== Acetobacter fabarum growth in Lactococcus lactis-fermented cow milk whey, 24 h vs mock ==

Cow milk was fermented by Lactococcus lactis kefir isolates, the whey was filter-sterilized, and this spent whey was inoculated with Acetobacter fabarum kefir isolates or mock-inoculated for 24 hours at 30 °C. Acetobacter are acetic acid bacteria known for oxidizing sugars to acids such as gluconic acid. The design tests whether lactococcal fermentation leaves nutrients that a second kefir member can exploit.

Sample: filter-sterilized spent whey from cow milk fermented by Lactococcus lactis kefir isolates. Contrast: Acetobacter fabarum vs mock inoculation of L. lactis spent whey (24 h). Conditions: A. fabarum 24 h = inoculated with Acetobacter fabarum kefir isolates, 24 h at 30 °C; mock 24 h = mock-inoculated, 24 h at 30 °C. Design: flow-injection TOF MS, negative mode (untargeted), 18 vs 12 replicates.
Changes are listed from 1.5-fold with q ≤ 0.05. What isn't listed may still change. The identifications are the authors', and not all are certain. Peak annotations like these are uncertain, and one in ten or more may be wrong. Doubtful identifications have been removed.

Of 38 compounds compared, 4 were higher and 3 lower in “A. fabarum 24 h” than in “mock 24 h”.

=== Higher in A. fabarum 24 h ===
name	factor	consistent replicates
Gluconic acid	3.9-fold	18/18
2-Isopropylmalic acid	2.2-fold	18/18
Leucine	1.8-fold	18/18
Lysine	1.6-fold	18/18

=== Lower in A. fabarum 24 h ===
name	factor	consistent replicates
Proline	4.1-fold	18/18
Aspartic acid	1.8-fold	18/18
Uric acid	1.6-fold	18/18

Within the first day gluconic acid already accumulates, and 2-isopropylmalic acid, leucine and lysine rise, while proline, aspartic acid and uric acid fall. The drop in proline suggests it is an early carbon or nitrogen source for Acetobacter in this medium. Isomers are not resolved by flow-injection analysis, so named compounds may include others of the same mass.